Lipids detected in human THP-1-derived macrophages used as the control for foam cell formation

Human THP-1 monocytic leukaemia cells were differentiated into macrophage-like cells with the phorbol ester PMA, starved in a balanced salt solution, and then kept in low-serum medium with PBS for 24 hours. These cells are the untreated control in a model where oxidized LDL turns macrophages into lipid-laden foam cells, as happens in atherosclerotic plaques. Their lipids were profiled by reverse-phase LC-MS/MS.

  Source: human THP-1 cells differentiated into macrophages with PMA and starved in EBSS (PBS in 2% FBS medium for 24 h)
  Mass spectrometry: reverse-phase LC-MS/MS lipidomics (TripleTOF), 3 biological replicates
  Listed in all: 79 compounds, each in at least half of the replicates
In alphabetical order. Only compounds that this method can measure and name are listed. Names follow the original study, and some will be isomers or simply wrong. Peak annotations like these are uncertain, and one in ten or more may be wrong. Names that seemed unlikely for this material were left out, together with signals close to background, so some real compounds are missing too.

  Cer 34:1;O2
  Cer 36:1;O2
  Cer 40:1;O2
  Cer 42:1;O2
  DG 32:1
  DG 34:1
  DG 34:2
  DG 36:1
  GlcCer 34:1;O2
  GlcCer 36:1;O2
  GlcCer 40:1;O2
  GlcCer 42:1;O2
  LacCer 34:1;O2
  LacCer 42:1;O2
  Lignoceric acid
  LPC 14:0
  LPC 18:0
  LPC O-16:0
  LPC O-18:0
  LPC O-18:1
  LPE 16:0
  LPE 18:0
  LPE O-18:1
  PA 32:0
  PA 34:1
  PA 34:2
  PC 30:1
  PC 32:1
  PC 32:2
  PC 34:0
  PC 34:1
  PC 36:0
  PC 36:1
  PC 38:5
  PC 40:4
  PC 40:6
  PC O-32:1
  PC O-34:1
  PC O-38:6
  PE 34:0
  PE 36:1
  PE 38:3
  PE 38:4
  PG 32:0
  PG 32:1
  PG 34:1
  PG 34:2
  PG 36:1
  PG 36:2
  PI 34:1
  PI 38:2
  PI 38:4
  PS 36:1
  PS 38:1
  PS 40:5
  SM 32:1;O2
  SM 38:1;O2
  SM 40:1;O2
  SM 42:1;O2
  ST 27:1;O
  ST 27:1;O2
  TG 44:1
  TG 46:0
  TG 46:1
  TG 46:2
  TG 48:2
  TG 50:2
  TG 50:3
  TG 52:1
  TG 52:2
  TG 54:1
  TG 54:2
  TG 54:3
  TG 54:5
  TG 56:2
  TG 56:3
  TG 56:4
  TG 56:5
  TG 56:6

The list covers the main membrane glycerophospholipids (PC, PE, PI, PS, PG and PA, plus lyso forms of PC and PE, including ether-linked species), sphingolipids (ceramides, glucosyl- and lactosylceramides, sphingomyelins), sterols, diacylglycerols and triacylglycerols. Names give only total carbons and double bonds, such as PC 34:1, so the individual fatty acyl chains are not resolved. The list is not ordered by abundance.